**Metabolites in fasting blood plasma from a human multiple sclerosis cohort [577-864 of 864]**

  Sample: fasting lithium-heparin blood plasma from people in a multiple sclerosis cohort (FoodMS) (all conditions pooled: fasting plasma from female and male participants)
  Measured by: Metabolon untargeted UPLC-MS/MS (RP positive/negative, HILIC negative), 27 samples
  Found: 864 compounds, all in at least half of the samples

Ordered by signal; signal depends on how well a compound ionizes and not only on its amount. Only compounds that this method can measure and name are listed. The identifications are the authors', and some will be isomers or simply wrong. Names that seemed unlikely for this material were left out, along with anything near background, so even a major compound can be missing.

577. 4-Hydroxyhippuric acid
578. Quinolinic acid
579. N-Palmitoylglycine
580. S-(2-Carboxyethyl)cysteine
581. 2-Naphthol sulfate
582. FA 24:6	detected in 17 of 27
583. Undecanedioic acid
584. Hydroxytrimethyllysine (tentative)
585. Imidazoleacetic acid	detected in 23 of 27
586. 2-Aminoadipic acid
587. 3-(3-Hydroxyphenyl)propanoic acid	detected in 21 of 27
588. 2,3-Dihydroxyisovaleric acid	detected in 26 of 27
589. Ursodeoxycholic acid	detected in 26 of 27
590. cis-3,4-Methyleneheptanoic acid	detected in 26 of 27
591. Succinimide	detected in 26 of 27
592. 4-Guanidinobutanoic acid	detected in 26 of 27
593. 3-Ureidopropionic acid
594. DG 18:2_22:6 (tentative)	detected in 22 of 27
595. N-Methylhydroxyproline	detected in 26 of 27
596. Tiglylcarnitine
597. gamma-Glu-Phe
598. 4-Hydroxyphenylpyruvic acid
599. Tetradecadienedioic acid (tentative)	detected in 26 of 27
600. N2-Acetyl-N6-methyllysine
601. Formiminoglutamic acid
602. Glycochenodeoxycholic acid glucuronide
603. N-Acetyltaurine
604. 2-Hydroxyeicosanoic acid (tentative)
605. 3-Indoleglyoxylic acid
606. Deoxycholic acid glucuronide	detected in 26 of 27
607. Lithocholic acid sulfate	detected in 26 of 27
608. Pro-Gly
609. Cer 32:1;O2 (tentative)	detected in 22 of 27
610. 2-Hydroxyglutaric acid
611. Dihydrothymine
612. gamma-Glutamyl-2-aminobutyric acid
613. LPG 18:1 (tentative)	detected in 15 of 27
614. Nervonic acid (tentative)	detected in 26 of 27
615. PE 18:2_20:4 (tentative)
616. Arabinose	detected in 19 of 27
617. Phenylacetylcarnitine	detected in 26 of 27
618. cis-Urocanic acid	detected in 26 of 27
619. CAR 6:0;DC
620. CAR 20:4
621. Methyl glucopyranoside
622. 1-Methylinosine
623. p-Cresol glucuronide (tentative)	detected in 26 of 27
624. Tetrahydrocortisol glucuronide
625. Homocitrulline
626. Imidazolepropionic acid
627. N6-Acetyllysine
628. Cholest-4-en-3-one	detected in 25 of 27
629. Picolinic acid
630. N-Oleoyl taurine
631. Succinylcarnitine
632. S-Allylcysteine	detected in 21 of 27
633. Linoleoyl ethanolamide
634. Anthranilic acid
635. 1-Methylhistidine
636. CAR 20:1 (tentative)
637. 2-Hydroxydecanedioic acid
638. CAR 18:1;DC (tentative)
639. CAR 18:3 (tentative)
640. N-Methyltaurine	detected in 17 of 27
641. Metabolonic lactone sulfate
642. Taurodeoxycholic acid	detected in 23 of 27
643. DG 16:1_18:2 (tentative)	detected in 21 of 27
644. CAR 20:3 (tentative)
645. 5alpha-Androstane-3alpha,17beta-diol monosulfate
646. 2,3-Dihydroxy-2-methylbutanoic acid
647. 5'-Methylthioadenosine
648. Succinoyltaurine
649. C-Glycosyltryptophan
650. 11beta-Hydroxyandrosterone 3-glucuronide
651. HexCer 18:1;O2/23:1 or HexCer 17:1;O2/24:1 (tentative)	detected in 19 of 27
652. gamma-CEHC
653. Eicosapentaenoylcholine	detected in 26 of 27
654. DG 18:2_18:3 (tentative)	detected in 21 of 27
655. Dopamine 3-O-sulfate
656. Galactosylhydroxylysine
657. MG 15:0	detected in 22 of 27
658. gamma-Glu-Ile (tentative)
659. DG 16:0_22:6 (tentative)	detected in 22 of 27
660. N-Acetylproline	detected in 25 of 27
661. 6-Oxopiperidine-2-carboxylic acid
662. LPG 18:2 (tentative)
663. Cer 18:0;O2/18:0 (tentative)	detected in 25 of 27
664. Vanillylmandelic acid
665. N-Acetyl-1-methylhistidine (tentative)
666. gamma-Glu-Glu	detected in 26 of 27
667. 1-Methyl-5-imidazolelactic acid	detected in 24 of 27
668. Lactose	detected in 25 of 27
669. CAR 17:0 (tentative)
670. 4-Hydroxyphenylacetoylcarnitine
671. Cytidine
672. Glycerol 3-phosphate
673. Umbelliferone sulfate	detected in 21 of 27
674. Cysteinesulfinic acid
675. Cer 35:1;O2 (tentative)	detected in 26 of 27
676. Tartaric acid
677. Xanthurenic acid
678. N-Stearoylserine (tentative)
679. Sphingadienine	detected in 25 of 27
680. Cystathionine	detected in 26 of 27
681. Uracil	detected in 24 of 27
682. Pimeloylcarnitine or 3-Methyladipoylcarnitine
683. N-Acetylvaline
684. Stearoyl ethanolamide	detected in 26 of 27
685. N-Acetyl-2-aminoadipic acid	detected in 26 of 27
686. LPG 16:0 (tentative)
687. CAR 18:0;DC (tentative)
688. Dihydrouracil	detected in 26 of 27
689. Gentisic acid	detected in 26 of 27
690. 5alpha-Androstane-3beta,17alpha-diol disulfate
691. CAR 9:0	detected in 25 of 27
692. 5alpha-Pregnane-diol disulfate	detected in 26 of 27
693. DG 18:0_20:4 (tentative)	detected in 24 of 27
694. 17alpha-Hydroxypregnanolone glucuronide	detected in 26 of 27
695. N-Acetylphenylalanine
696. 3-Methylcytidine
697. Glycolithocholic acid	detected in 23 of 27
698. N-Acetyltryptophan
699. Deoxycholic acid 12-sulfate (tentative)	detected in 22 of 27
700. Propionylglycine	detected in 26 of 27
701. N-Palmitoyltaurine	detected in 24 of 27
702. Indoleacetylcarnitine (tentative)
703. 5-Hydroxyhexanoic acid	detected in 22 of 27
704. 1-Methyluric acid
705. Isobutyrylglycine	detected in 22 of 27
706. Glycoursodeoxycholic acid sulfate	detected in 25 of 27
707. Androstanediol monosulfate	detected in 23 of 27
708. 3-Methyladipic acid	detected in 24 of 27
709. Xylose	detected in 19 of 27
710. Taurodeoxycholic acid 3-sulfate	detected in 26 of 27
711. Cortolone glucuronide	detected in 24 of 27
712. Hexanoylglutamine
713. 2-Aminooctanoic acid
714. 2-Hydroxycaproic acid	detected in 26 of 27
715. Isocitric lactone	detected in 20 of 27
716. 2-Hydroxyphenylacetic acid
717. Sphinganine 1-phosphate
718. Taurochenodeoxycholic acid 3-sulfate
719. FA 12:1;DC (tentative)
720. Salicyluric acid
721. Hyocholic acid	detected in 24 of 27
722. Tetrahydrocortisone glucuronide
723. Deoxyuridine	detected in 26 of 27
724. Methylsuccinoylcarnitine
725. 1-Carboxyethylvaline
726. N6-Carboxymethyllysine	detected in 25 of 27
727. LPS 18:0 (tentative)	detected in 25 of 27
728. Acisoga
729. Alliin	detected in 19 of 27
730. Oxindolylalanine
731. Phenylpyruvic acid
732. CAR 24:1 (tentative)	detected in 22 of 27
733. CAR 20:2 (tentative)
734. 3-Hydroxydodecanedioic acid (tentative)	detected in 26 of 27
735. 1-Carboxyethylphenylalanine
736. Lanthionine
737. Valeric acid	detected in 14 of 27
738. 2-Acetamidophenol sulfate	detected in 22 of 27
739. 3-Ethylcatechol sulfate	detected in 24 of 27
740. Taurocholic acid	detected in 23 of 27
741. Citramalic acid
742. 4-Methoxyphenol sulfate
743. gamma-Glu-Tyr
744. 1,3,7-Trimethyluric acid	detected in 24 of 27
745. AMP
746. N-Carbamoylalanine
747. 3,7-Dimethyluric acid	detected in 26 of 27
748. Hercynine (tentative)	detected in 15 of 27
749. CAR 18:1;OH	detected in 25 of 27
750. Eugenol sulfate	detected in 21 of 27
751. LPG 18:0	detected in 26 of 27
752. Pyrraline
753. 4-Hydroxyphenylacetic acid	detected in 23 of 27
754. Oxindole	detected in 22 of 27
755. Dimethylguanidino valeric acid (tentative)	detected in 18 of 27
756. Carboxyethyl-GABA
757. 5alpha-Androstane-3beta,17beta-diol monosulfate	detected in 25 of 27
758. N2-Acetyllysine	detected in 25 of 27
759. N-Acetyltyrosine
760. CAR 22:6 (tentative)	detected in 24 of 27
761. CAR 6:0;OH	detected in 25 of 27
762. N-Formylanthranilic acid	detected in 23 of 27
763. Pregnanolone sulfate or Allopregnanolone sulfate	detected in 22 of 27
764. 3-Hydroxysebacic acid	detected in 26 of 27
765. N-Stearoyltaurine
766. CAR 8:0;DC	detected in 21 of 27
767. N-Acetylglucosaminylasparagine
768. N6-Carbamoylthreonyladenosine
769. N-Acetylleucine
770. Phenylacetic acid	detected in 25 of 27
771. N-Acetylisoleucine	detected in 26 of 27
772. N-Acetylaspartylglutamic acid
773. Serotonin	detected in 26 of 27
774. 3beta-Hydroxy-5-cholenoic acid	detected in 26 of 27
775. o-Cresol sulfate	detected in 24 of 27
776. 2,3-Dihydroxypyridine	detected in 15 of 27
777. Guanidinosuccinic acid	detected in 26 of 27
778. Ethyl alpha-glucopyranoside	detected in 20 of 27
779. Cytosine	detected in 22 of 27
780. beta-Citrylglutamic acid
781. 4-Oxoretinoic acid
782. Caffeic acid sulfate	detected in 18 of 27
783. Ile-Gly	detected in 26 of 27
784. Hexanoylglycine	detected in 22 of 27
785. 4-Acetylcatechol sulfate	detected in 24 of 27
786. Hydroquinone sulfate	detected in 25 of 27
787. Sucrose	detected in 22 of 27
788. Glycohyocholic acid	detected in 25 of 27
789. gamma-Glu-Trp	detected in 24 of 27
790. Leu-Gly	detected in 22 of 27
791. Sphingosine	detected in 14 of 27
792. 4-Methylguaiacol sulfate	detected in 23 of 27
793. Val-Gly	detected in 26 of 27
794. Isoeugenol sulfate	detected in 19 of 27
795. 2'-O-Methyluridine
796. Spermidine
797. 11beta-Hydroxyetiocholanolone glucuronide (tentative)	detected in 24 of 27
798. Vanillactic acid
799. Pantoic acid	detected in 24 of 27
800. 5alpha-Androstan-3alpha,17alpha-diol monosulfate	detected in 25 of 27
801. Saccharin	detected in 18 of 27
802. cis-3,4-Methyleneheptanoylglycine	detected in 25 of 27
803. CAR 22:0 (tentative)	detected in 18 of 27
804. Isovalerylglycine	detected in 19 of 27
805. Glycodeoxycholic acid glucuronide	detected in 15 of 27
806. 4-Hydroxyglutamic acid	detected in 25 of 27
807. N-Acetylcitrulline	detected in 20 of 27
808. 2-Methoxyhydroquinone sulfate	detected in 22 of 27
809. N2,N5-Diacetylornithine	detected in 21 of 27
810. N-Formylphenylalanine	detected in 23 of 27
811. S-Methylmethionine	detected in 15 of 27
812. Tyramine O-sulfate	detected in 20 of 27
813. 2,4-Dimethylphenol sulfate or 2,5-Dimethylphenol sulfate	detected in 17 of 27
814. 2-Methylguanosine	detected in 22 of 27
815. N-Acetyl-3-methylhistidine (tentative)	detected in 18 of 27
816. N4-Acetylcytidine	detected in 24 of 27
817. 3-Acetylphenol sulfate	detected in 21 of 27
818. 5alpha-Androstane-3alpha,17beta-diol disulfate	detected in 22 of 27
819. Picolinoylglycine
820. trans-2-Hexenoylglycine	detected in 20 of 27
821. 4-Acetylphenol sulfate
822. Dopamine 4-sulfate	detected in 22 of 27
823. Corticosterone	detected in 21 of 27
824. 17alpha-Hydroxypregnenolone 3-sulfate	detected in 23 of 27
825. 4-Methylhexanoylglutamine	detected in 22 of 27
826. 5-Hydroxyindole sulfate	detected in 20 of 27
827. N-Carbamoylvaline	detected in 24 of 27
828. 2-Methoxyresorcinol sulfate	detected in 18 of 27
829. 2-Furoylglycine	detected in 18 of 27
830. 3-(3-Hydroxyphenyl)propionic acid sulfate	detected in 16 of 27
831. Vanilloylglycine	detected in 24 of 27
832. 4-Hydroxyphenylacetylglutamine	detected in 22 of 27
833. N-Acetylalliin	detected in 16 of 27
834. cAMP
835. N-Acetylkynurenine	detected in 23 of 27
836. Anandamide	detected in 20 of 27
837. 11-Ketoetiocholanolone glucuronide	detected in 22 of 27
838. Capryloylglycine	detected in 23 of 27
839. Indole-3-carboxylic acid	detected in 21 of 27
840. 4-Vinylguaiacol sulfate	detected in 17 of 27
841. 1-Carboxyethylleucine	detected in 25 of 27
842. Tauromuricholic acid	detected in 17 of 27
843. Sphinganine	detected in 17 of 27
844. 3-(3-Amino-3-carboxypropyl)uridine (tentative)
845. Homovanillic acid	detected in 14 of 27
846. alpha-CMBHC glucuronide	detected in 19 of 27
847. 8-Methoxykynurenic acid	detected in 20 of 27
848. CAR 3:0;DC	detected in 15 of 27
849. 3-Hydroxyhippuric acid sulfate	detected in 14 of 27
850. Cholic acid glucuronide	detected in 17 of 27
851. 1-Carboxyethylisoleucine	detected in 23 of 27
852. N6-Methyladenosine	detected in 25 of 27
853. Indoleacetyl glutamine	detected in 18 of 27
854. Enterolactone sulfate	detected in 14 of 27
855. 3-Methoxytyramine sulfate	detected in 21 of 27
856. 3-Hydroxy-2-methylpyridine sulfate	detected in 15 of 27
857. Methylguanidine	detected in 14 of 27
858. Estrone sulfate	detected in 15 of 27
859. Phenylacetylglutamic acid	detected in 15 of 27
860. 3-Hydroxyphenylacetylglutamine	detected in 14 of 27
861. Phenyl glucuronide	detected in 15 of 27
862. Thymidine	detected in 14 of 27
863. 1-Carboxyethyltyrosine	detected in 16 of 27
864. S-Adenosylhomocysteine	detected in 14 of 27